**PC O-16:0_18:0**

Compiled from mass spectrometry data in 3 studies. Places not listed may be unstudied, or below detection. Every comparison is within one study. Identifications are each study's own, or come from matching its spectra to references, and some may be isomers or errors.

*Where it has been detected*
* HEK293T cells (Homo sapiens)  1 study
* blood plasma (Homo sapiens)  1 study
* brain (Mus musculus)  1 study